Modified ribonucleosides in poly(A)+ RNA of chikungunya virus-infected human HEK293T cells

Human HEK293T cells were infected with chikungunya virus strain LR2006-OPY1, a mosquito-borne alphavirus whose capped, polyadenylated positive-strand genomic and subgenomic RNAs replicate in the cytoplasm. Poly(A)-selected RNA was digested to nucleosides and screened by targeted LC-MS/MS for known RNA modifications, each expressed relative to the canonical nucleosides. At this stage of infection viral transcripts make up a large part of the polyadenylated RNA, so the material mixes host and viral RNA.

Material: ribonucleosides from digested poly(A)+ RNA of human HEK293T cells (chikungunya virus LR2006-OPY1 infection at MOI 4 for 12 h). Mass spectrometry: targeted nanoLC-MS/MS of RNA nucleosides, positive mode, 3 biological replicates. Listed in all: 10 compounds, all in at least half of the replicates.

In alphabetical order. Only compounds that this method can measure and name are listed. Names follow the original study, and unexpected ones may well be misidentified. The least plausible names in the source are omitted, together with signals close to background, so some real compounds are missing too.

- 1-Methyladenosine
- 1-Methylinosine
- 2'-O-Methyladenosine
- 2'-O-Methylcytidine
- 2'-O-Methyluridine
- 3-Methylcytidine
- 6-Hydroxymethyladenosine
- 7-Methylguanosine
- Inosine
- N6-Methyladenosine

Cap-associated 7-methylguanosine, N6-methyladenosine, inosine and several 2'-O-methylated nucleosides are all detected. Because host mRNA and contaminating structured RNAs are present alongside viral RNA, a modification detected here cannot be assigned to the viral genome.